**Serum polar metabolites in untrained men after a maximal cycling test compared with rest**

Healthy untrained men completed a graded cycling ramp test to voluntary exhaustion after an overnight fast. Venous serum taken 5 minutes after the test was compared with serum taken 10 minutes before it. Polar metabolites were measured by untargeted reverse-phase UPLC-MS/MS in positive ion mode.

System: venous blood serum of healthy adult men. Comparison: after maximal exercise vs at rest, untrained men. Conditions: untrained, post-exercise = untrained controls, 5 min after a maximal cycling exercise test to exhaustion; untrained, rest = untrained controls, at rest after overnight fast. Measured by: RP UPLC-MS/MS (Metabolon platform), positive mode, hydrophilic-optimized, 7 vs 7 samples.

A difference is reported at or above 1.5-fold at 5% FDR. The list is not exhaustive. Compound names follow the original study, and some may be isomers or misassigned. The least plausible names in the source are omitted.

Of 241 compounds tested, 3 were higher and 3 lower in “untrained, post-exercise” than in “untrained, rest”.

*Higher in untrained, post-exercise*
{"metabolite": "Succinic acid", "fold change": "3.3×", "same direction in": "7/7", "q": "2e-06"}
{"metabolite": "Phosphate", "fold change": "2.9×", "same direction in": "7/7", "q": "4e-05"}
{"metabolite": "N-Acetylleucine", "fold change": "1.9×", "same direction in": "7/7", "q": 0.01}

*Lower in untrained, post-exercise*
{"compound": "Cysteinesulfinic acid", "fold change": "3.3×", "same direction in": "7/7", "q": 0.0003}
{"compound": "Spermidine", "fold change": "2.7×", "same direction in": "7/7", "q": 0.007}
{"compound": "Glycerophosphocholine", "fold change": "1.7×", "same direction in": "7/7", "q": 0.003}

The TCA-cycle intermediate succinate and inorganic phosphate rise about threefold after exhausting exercise. Cysteinesulfinic acid, spermidine and glycerophosphocholine decrease. The same pattern is seen after the test in endurance athletes, sprinters and bodybuilders.